**Metabolites detected in mouse liver by negative-mode reversed-phase LC-MS**

Livers were taken from ICR mice, half male and half female, and profiled by untargeted reversed-phase LC-MS in negative ion mode. The animals had received either phosphate-buffered saline or an ethanol extract of Emilia sonchifolia by mouth daily for 14 days. Emilia sonchifolia is a medicinal and food plant that contains pyrrolizidine alkaloids and is reported to injure the liver. The list combines both groups of animals.

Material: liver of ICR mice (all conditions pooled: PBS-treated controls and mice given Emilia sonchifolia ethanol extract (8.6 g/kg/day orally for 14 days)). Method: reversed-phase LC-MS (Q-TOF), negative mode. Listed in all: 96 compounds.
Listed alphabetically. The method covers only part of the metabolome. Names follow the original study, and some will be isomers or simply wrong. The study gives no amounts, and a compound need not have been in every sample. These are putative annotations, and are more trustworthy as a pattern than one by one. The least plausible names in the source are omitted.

12,13-DiHOME
12-HETE
3-Hydroxybutyric acid
3-Methyl-2-oxovaleric acid
3-Phosphoglyceric acid
4-Pyridoxic acid
6-Phosphogluconic acid
Adenosine
ADP
Adrenic acid
AMP
Arachidonic acid
Ascorbic acid
Aspartic acid
Cer 18:1;O2/16:0
Citric acid
Docosahexaenoic acid
Docosapentaenoic acid
EPA
FA 18:2
FA 20:2
FA 20:3
FAD
FMN
Glutamic acid
Glutamine
Glutathione disulfide
Glycerol 3-phosphate
Glycocholic acid
GMP
Guanosine
Hippuric acid
Histidine
Indoxyl sulfate
Lauric acid
Leu-Pro
LPC 15:0
LPC 16:0
LPC 17:0
LPC 18:0
LPC 18:2
LPC 20:3
LPE 16:0
LPE 16:1
LPE 18:0
LPE 18:1
LPE 18:2
LPE 20:3
LPE 20:4
LPE 22:5
LPE 22:6
LPI 16:0
LPI 18:0
LPI 18:1
LPI 18:2
LPI 20:4
Malic acid
Myristic acid
N-Glycolylneuraminic acid
NAD+
p-Cresol sulfate
Pantothenic acid
PC 16:0_20:4
PC 16:1_18:2
PC 18:1_22:6
PE 16:0_18:3
PE 18:0_22:5
PI 16:0_18:1
PI 16:0_18:2
PI 16:0_20:4
PI 16:0_22:6
PI 18:0_18:2
PI 18:0_20:4
PI 18:0_22:6
PI 18:1_18:2
PI 18:1_20:4
PS 18:0_22:6
Riboflavin
Ribulose 5-phosphate
S-Adenosylhomocysteine
Sedoheptulose 7-phosphate
Serine
Stearic acid
Succinic acid
Taurine
Tauro-beta-muricholic acid
Taurodeoxycholic acid
Threonine
Tryptophan
Tyrosine
UMP
Uric acid
Uridine
Ursodeoxycholic acid
Xanthine
Xanthosine

The names cover central carbon metabolism, including citric, malic and succinic acids, 6-phosphogluconic acid, ribulose 5-phosphate and sedoheptulose 7-phosphate, alongside nucleotides, cofactors such as FAD, FMN and NAD+, and many lysophospholipids and phosphatidylinositols. Taurine-conjugated bile acids appear, among them tauro-beta-muricholic acid, a muricholate bile acid typical of mice. Half of the animals received a hepatotoxic dose of the plant extract, so the list reflects injured as well as healthy liver.